# Metabolites identified in bloodstream-form Trypanosoma brucei treated with a benzoxaborole or vehicle

Bloodstream-form Trypanosoma brucei, the parasite species that causes African sleeping sickness, were cultured and exposed either to the aminomethyl-phenoxy benzoxaborole AN3057 at five times its IC50 or to DMSO vehicle. Exposure lasted until growth was inhibited. Compounds in this class act as pro-drugs. A host amine oxidase and a parasite aldehyde dehydrogenase convert them first to aldehydes and then to carboxylates, which are the active forms. Metabolites were extracted from whole cells and identified by hydrophilic interaction LC-MS.

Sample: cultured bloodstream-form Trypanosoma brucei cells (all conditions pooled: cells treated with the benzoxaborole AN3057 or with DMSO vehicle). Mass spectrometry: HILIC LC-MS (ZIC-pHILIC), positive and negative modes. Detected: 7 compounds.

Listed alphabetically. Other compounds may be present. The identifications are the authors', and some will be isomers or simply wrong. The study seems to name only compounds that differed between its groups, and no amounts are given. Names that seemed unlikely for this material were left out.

* 5'-Methylthioadenosine
* Adenine
* Dimethyllysine
* Methionine
* Methyllysine
* S-Adenosylmethionine
* Trimethyllysine

Most of these names belong to methionine metabolism: S-adenosylmethionine and methionine from the methionine cycle, and 5'-methylthioadenosine and adenine from polyamine synthesis and methionine salvage. The rest are the mono-, di- and trimethylated forms of lysine, which are products of protein methylation. Treated and untreated cells are reported together, and no amounts are given, so this list cannot show which compounds the drug affects.